== Dihomo-gamma-linolenic acid ==

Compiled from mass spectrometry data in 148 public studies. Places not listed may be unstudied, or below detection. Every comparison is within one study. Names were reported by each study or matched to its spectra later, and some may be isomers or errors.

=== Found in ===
* feces (Mus musculus) — 16 studies
* feces (Homo sapiens) — 14 studies
* liver (Mus musculus) — 10 studies
* blood serum (Homo sapiens) — 9 studies
* blood plasma (Homo sapiens) — 8 studies
* blood serum (Mus musculus) — 8 studies
* blood plasma (Mus musculus) — 7 studies
* colon contents (Mus musculus) — 5 studies
* cecal contents (Gallus gallus) — 3 studies
* cecal contents (Mus musculus) — 3 studies
* liver (Rattus norvegicus) — 3 studies
* feces (Bos taurus) — 2 studies
* blood plasma (Bos taurus) — 2 studies
* blood serum (Bos taurus) — 2 studies
* intestinal contents (Mus musculus) — 2 studies
* heart (Mus musculus) — 2 studies
* liver (Oncorhynchus mykiss) — 2 studies
* blood plasma (Rattus norvegicus) — 2 studies
* skin (Ahaetulla prasina) — 1 study
* liver (Bos grunniens) — 1 study
* rectal contents (Bos taurus) — 1 study
* colostrum (Bos taurus) — 1 study
* milk (Bos taurus) — 1 study
* ovary (Canis lupus familiaris) — 1 study
* blood plasma (Canis lupus familiaris) — 1 study
* rectal contents (Capra hircus) — 1 study
* feces (Capra hircus) — 1 study
* blood serum (Capra hircus) — 1 study
* ovary (Capra hircus) — 1 study
* uterus (Capra hircus) — 1 study
* antler tip mesenchyme (Cervus nippon) — 1 study
* intestinal contents (Cyprinus carpio) — 1 study
* lung (Gallus gallus) — 1 study
* lung (Gallus gallus with Avian orthoavulavirus 1) — 1 study
* blood plasma (Gallus gallus) — 1 study
* blood plasma (Gallus gallus with Mycoplasma synoviae) — 1 study
* cecum (Gallus gallus) — 1 study
* nasal lavage fluid (Homo sapiens) — 1 study
* seminal plasma (Homo sapiens) — 1 study
* H1792 cells (Homo sapiens) — 1 study
* HK-2 cells (Homo sapiens) — 1 study
* A549 cells (Homo sapiens) — 1 study
* HEK293 cells (Homo sapiens) — 1 study
* THLE-2 cells (Homo sapiens) — 1 study
* cerebrospinal fluid (Homo sapiens) — 1 study
* saliva (Homo sapiens) — 1 study
* skin fibroblasts (Homo sapiens) — 1 study
* platelets (Homo sapiens) — 1 study
* breast (Homo sapiens) — 1 study
* glioblastoma (Mus musculus) — 1 study
* hippocampus (Mus musculus) — 1 study
* bone marrow-derived dendritic cells (Mus musculus) — 1 study
* ileal contents (Mus musculus) — 1 study
* testis (Mus musculus) — 1 study
* tumor-associated macrophages (Mus musculus) — 1 study
* femur (Mus musculus) — 1 study
* colon (Mus musculus) — 1 study
* RAW264.7 cells (Mus musculus) — 1 study
* medial prefrontal cortex (Mus musculus) — 1 study
* BV-2 cells (Mus musculus) — 1 study
* KPC cells (Mus musculus) — 1 study
* brain (Mus musculus) — 1 study
* intestine (Mus musculus) — 1 study
* colorectal tumor (Mus musculus) — 1 study
* gut contents (Mus musculus) — 1 study
* kidney (Mus musculus) — 1 study
* uterus (Mus musculus) — 1 study
* cerebral cortex (Mus musculus) — 1 study
* macrophages (Mus musculus) — 1 study
* bone marrow stromal cells (Mus musculus) — 1 study
* abdominal aorta (Oryctolagus cuniculus) — 1 study
* feces (Panthera tigris altaica) — 1 study
* intestinal contents (Rattus norvegicus) — 1 study
* gill (Scapharca subcrenata) — 1 study
* liver (Silurus meridionalis) — 1 study
* blood plasma (Sus scrofa) — 1 study
* feces (Sus scrofa) — 1 study
* abdominal subcutaneous adipose tissue (Sus scrofa) — 1 study
* perivascular adipose tissue (Sus scrofa) — 1 study
* bone marrow adipose tissue (Sus scrofa) — 1 study
* mesenteric adipose tissue (Sus scrofa) — 1 study
* epicardial adipose tissue (Sus scrofa) — 1 study
* omental adipose tissue (Sus scrofa) — 1 study
* subcutaneous adipose tissue (Sus scrofa) — 1 study
* intermuscular adipose tissue (Sus scrofa) — 1 study
* mammary adipose tissue (Sus scrofa) — 1 study
* pericardial adipose tissue (Sus scrofa) — 1 study
* perirenal adipose tissue (Sus scrofa) — 1 study
* retroperitoneal adipose tissue (Sus scrofa) — 1 study
* spleen-associated adipose tissue (Sus scrofa) — 1 study
* sausage (Sus scrofa) — 1 study

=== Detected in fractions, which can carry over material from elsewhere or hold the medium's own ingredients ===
* gastric cancer organoids, culture medium (Homo sapiens) — 1 study

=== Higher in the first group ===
* tumour vs adjacent normal tissue, patients over 65, in breast tissue from women with hormone receptor-positive invasive breast cancer: 3.5x (n=9)
* cefaclor exposure vs no antibiotic, in feces of male C57BL/6J mice: 1.6x (n=10)
* inflammatory bowel disease vs healthy controls, in human feces: 7.3x (n=43)

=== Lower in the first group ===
* gefitinib vs untreated, in NSCLC model, in serum of mice: 1.7x (n=8)
* ampicillin vs none, both with EPA, in colonic contents of mice: 2.1x (n=6)
* paeonol 50 mg/kg vs vehicle, both with 3% DSS colitis, in feces of male BALB/c mice: 1.9x (n=7)
* paeonol 100 mg/kg vs vehicle, both with 3% DSS colitis, in feces of male BALB/c mice: 3.4x (n=8)
* LPS-induced sepsis vs untreated, in intestine of C57BL/6 mice: 3.4x (n=7)
* 7 days after transplantation vs before transplantation, control-diet grafts, in liver grafts of male Lewis rats used in orthotopic liver transplantation: 2.1x (n=6)
* storage at 20 °C for 12 days vs day 0, in preservative-free low-temperature pork sausage in natural porcine casing: 1.5x (n=6)

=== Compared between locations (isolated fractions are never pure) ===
* colonic vs duodenal contents, control mice, in Mus musculus: 6.6x higher (n=6)